== PC P-16:0_16:0 ==

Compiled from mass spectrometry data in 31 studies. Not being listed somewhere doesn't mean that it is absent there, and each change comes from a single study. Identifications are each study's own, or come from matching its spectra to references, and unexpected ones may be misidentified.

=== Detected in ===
- blood plasma (Homo sapiens)  7 studies
- blood serum (Mus musculus)  2 studies
- epidermis (Epinephelus fuscoguttatus x Epinephelus lanceolatus)  1 study
- HEK293T cells (Homo sapiens)  1 study
- glioma cells (Homo sapiens)  1 study
- gastric cancer cell lines (Homo sapiens)  1 study
- bronchial epithelial lining fluid (Homo sapiens)  1 study
- sputum (Homo sapiens)  1 study
- Ramos cells (Homo sapiens)  1 study
- feces (Homo sapiens)  1 study
- blood serum (Homo sapiens)  1 study
- hematopoietic stem cells (Mus musculus)  1 study
- frontal lobe (Mus musculus)  1 study
- MC3T3-E1 cells (Mus musculus)  1 study
- colorectal tumor (Mus musculus)  1 study
- blood plasma (Mus musculus)  1 study
- lens fiber cells (Mus musculus)  1 study
- epididymal white adipose tissue (Mus musculus)  1 study
- liver (Mus musculus)  1 study
- skeletal muscle (Mus musculus)  1 study
- visceral white adipose tissue (Mus musculus)  1 study
- brain (Mus musculus)  1 study
- embryonic stem cells (Mus musculus)  1 study
- colon contents (Mus musculus)  1 study
- colon contents (Mus musculus with Trichinella spiralis)  1 study
- alveolar macrophages (Mus musculus)  1 study
- blood serum (Rattus norvegicus)  1 study
- heart (Sus scrofa)  1 study
- blood serum (Sus scrofa)  1 study

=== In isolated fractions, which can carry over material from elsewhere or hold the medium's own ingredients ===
- Huh7 cells, Golgi apparatus (Homo sapiens)  1 study

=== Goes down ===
- colorectal tumours of AOM/DSS-treated female C57BL/6J mice | Peptostreptococcus stomatis vs no bacterial intervention | 5.1x (n=3)
- colorectal tumours of AOM/DSS-treated female C57BL/6J mice | Faecalibacterium prausnitzii plus Peptostreptococcus stomatis vs no bacterial intervention | 8.3x (n=3)
- flash-frozen stool of human infants admitted to neonatal intensive care | second vs first sampling time point (about 3 weeks later) | 5.3x (n=16)
- liver of adult male C57BL/6J mice | high-fat diet vs standard diet, wild type | 1.7x (n=5)